**Pi-Methylimidazoleacetic acid**

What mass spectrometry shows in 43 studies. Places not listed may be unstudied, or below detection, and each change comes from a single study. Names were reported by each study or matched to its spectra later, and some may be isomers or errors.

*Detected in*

  blood plasma (Homo sapiens); 9 studies
  blood serum (Homo sapiens); 5 studies
  blood serum (Mus musculus); 5 studies
  feces (Homo sapiens); 4 studies
  blood serum (Gallus gallus); 2 studies
  urine (Homo sapiens); 2 studies
  breast milk (Homo sapiens); 2 studies
  cecal contents (Mus musculus); 2 studies
  feces (Mus musculus); 2 studies
  liver (Mus musculus); 2 studies
  brain (Mus musculus); 2 studies
  leaf (Amaranthus caudatus); 1 study
  seed (Amaranthus caudatus); 1 study
  leaf (Amaranthus cruentus); 1 study
  seed (Amaranthus cruentus); 1 study
  leaf (Amaranthus hypochondriacus); 1 study
  seed (Amaranthus hypochondriacus); 1 study
  colostrum (Homo sapiens); 1 study
  skin (Homo sapiens); 1 study
  patient-derived xenograft tumor (Homo sapiens with Mus musculus); 1 study
  breast tumor (Homo sapiens); 1 study
  glioblastoma xenograft (Homo sapiens with Mus musculus); 1 study
  pancreas (Homo sapiens); 1 study
  Panc 10.05 cells (Homo sapiens); 1 study
  gastrocnemius muscle (Mus musculus); 1 study
  blood plasma (Mus musculus); 1 study
  epididymal white adipose tissue (Mus musculus); 1 study
  skeletal muscle (Mus musculus); 1 study
  visceral white adipose tissue (Mus musculus); 1 study
  prostate (Mus musculus); 1 study
  placenta (Mus musculus); 1 study
  fetal serum (Mus musculus); 1 study
  striatum (Mus musculus); 1 study
  cecal content (Rattus norvegicus); 1 study
  blood serum (Rattus norvegicus); 1 study
  urine (Rattus norvegicus); 1 study
  blood serum (Sus scrofa); 1 study
  heart (Sus scrofa); 1 study

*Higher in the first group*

  cultivar Emerald Tassels vs Coral Fountain [leaves of 2-month-old greenhouse-grown Amaranthus caudatus plants]: 2.3× (n=3)
  chronic venous ulcer edge vs unwounded skin [skin biopsies from the lower leg of older human adults]: 1.8× (n=9)

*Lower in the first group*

  antibiotic treatment vs untreated [feces of female C57BL/6J mice]: 31× (n=8)
  cultivar Hopi Red Dye vs Golden Giant [leaves of 2-month-old greenhouse-grown Amaranthus cruentus plants]: 2.5× (n=3)
  high-fat diet vs standard diet, wild type [liver of adult male C57BL/6J mice]: 2× (n=5)
  high-fat diet vs standard diet, NQO1 transgenic [liver of adult male C57BL/6J mice]: 2.1× (n=5)
  Hi-MYC vs wild type, both on high-fat diet [dorsolateral prostate lobes of 24-week-old FVB mice]: 1.6× (n=6)